Polar metabolites in human ARPE-19 retinal pigment epithelium cells grown at normal glucose

ARPE-19 is a human retinal pigment epithelium cell line that forms a polarized monolayer with tight junctions, much like the epithelium behind the retina. These cells were grown for three weeks in medium with a normal, physiological glucose level. Serum was reduced for the final day before the water-soluble metabolites were extracted and measured by reversed-phase liquid chromatography–mass spectrometry in negative ion mode. This culture is the normal-glucose reference in a study that uses high glucose to mimic diabetic retinopathy.

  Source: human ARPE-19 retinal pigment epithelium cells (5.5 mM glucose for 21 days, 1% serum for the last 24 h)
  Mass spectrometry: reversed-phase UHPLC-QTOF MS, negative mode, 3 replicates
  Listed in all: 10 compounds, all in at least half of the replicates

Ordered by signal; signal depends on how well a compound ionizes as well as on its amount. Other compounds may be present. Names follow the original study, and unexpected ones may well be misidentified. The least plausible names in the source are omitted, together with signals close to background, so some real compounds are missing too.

AMP; Citric acid; GMP; CMP; Proline; UMP; Phosphoenolpyruvic acid; Glutamic acid; Glucose; Carnosine.

AMP, citric acid, GMP and CMP give the strongest signals, followed by proline and UMP; central-carbon intermediates such as phosphoenolpyruvate and amino acids such as glutamate are also detected. Negative-mode electrospray favours phosphorylated and acidic compounds, so signal intensity does not directly reflect relative amount between different metabolites.